**Negative-mode serum metabolites of uninfected female BALB/c mice**

This is serum from clotted heart blood of healthy female BALB/c mice that served as uninfected controls in a study of Babesia microti infection. Metabolites were measured by reverse-phase liquid chromatography with high-resolution mass spectrometry in negative ion mode, which favours acids, free fatty acids and anionic lipids.

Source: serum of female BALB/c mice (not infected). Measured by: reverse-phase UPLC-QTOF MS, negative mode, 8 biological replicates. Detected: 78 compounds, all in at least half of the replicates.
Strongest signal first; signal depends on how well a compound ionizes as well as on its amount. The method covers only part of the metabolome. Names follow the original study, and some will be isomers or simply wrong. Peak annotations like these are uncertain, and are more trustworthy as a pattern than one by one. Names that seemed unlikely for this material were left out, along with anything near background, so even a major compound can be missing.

| rank | compound |
| --- | --- |
| 1 | FA 18:2 |
| 2 | Docosahexaenoic acid |
| 3 | FA 16:1 |
| 4 | LPC 18:1 |
| 5 | Myristic acid |
| 6 | LPE 22:6 |
| 7 | Palmitic acid |
| 8 | PC 16:1_18:1 |
| 9 | Lactic acid |
| 10 | LPC 17:0 |
| 11 | Acetic acid |
| 12 | PE 18:0_20:4 |
| 13 | Sulfate |
| 14 | LPE 16:0 |
| 15 | LPC 20:0 |
| 16 | FA 20:3 |
| 17 | Lauric acid |
| 18 | LPC 16:0 |
| 19 | S1P |
| 20 | LPC 18:2 |
| 21 | LPE 18:1 |
| 22 | LPC O-16:0 |
| 23 | Tryptophan |
| 24 | PE 18:0_22:6 |
| 25 | Taurine |
| 26 | 13-HODE |
| 27 | Arachidonic acid |
| 28 | LPC 18:0 |
| 29 | Corticosterone |
| 30 | Indoxyl sulfate |
| 31 | LPC 14:0 |
| 32 | LPE 18:0 |
| 33 | 12-HETE |
| 34 | Glutamine |
| 35 | Xanthosine |
| 36 | 9-HODE |
| 37 | Succinic acid |
| 38 | PE 18:1_18:1 |
| 39 | Uric acid |
| 40 | Pseudouridine |
| 41 | Daidzein |
| 42 | 3-Hydroxydecanoic acid |
| 43 | Phenylacetylglycine |
| 44 | 5-Hydroxyindoleacetic acid |
| 45 | Glycerol 3-phosphate |
| 46 | Uridine |
| 47 | Tyrosine |
| 48 | Hippuric acid |
| 49 | Glycerophosphocholine |
| 50 | Chenodeoxycholic acid |
| 51 | Pyroglutamic acid |
| 52 | Sebacic acid |
| 53 | 3-Hydroxyoctanoic acid |
| 54 | 3,7,12-Trihydroxycholanoic acid |
| 55 | 2-Hydroxy-3-methylbutyric acid |
| 56 | 9,10-EpOME |
| 57 | LPC 15:0 |
| 58 | FA 18:3 |
| 59 | 3-Methyl-2-oxobutanoic acid |
| 60 | Isobutyrylglycine |
| 61 | Suberic acid |
| 62 | Citric acid |
| 63 | Allantoin |
| 64 | alpha-Muricholic acid |
| 65 | Thymidine |
| 66 | Kynurenic acid |
| 67 | Hydrocinnamic acid |
| 68 | LPC O-18:1 |
| 69 | 3-Hydroxyisovaleric acid |
| 70 | Isovalerylglycine |
| 71 | Methylmalonic acid |
| 72 | LPC 20:2 |
| 73 | Tauroursodeoxycholic acid |
| 74 | 2-Hydroxyisocaproic acid |
| 75 | Phosphoethanolamine |
| 76 | 2-Hydroxyisobutyric acid |
| 77 | Ursodeoxycholic acid |
| 78 | Inosine |

Free fatty acids lead the list, especially linoleic acid (FA 18:2), docosahexaenoic acid and palmitoleic acid (FA 16:1), followed by lysophosphatidylcholines and lysophosphatidylethanolamines. Daidzein, a soy isoflavone, most likely comes from the chow. Intensities in negative mode depend strongly on how well each compound ionizes, so the ranking is not a direct ordering of concentrations.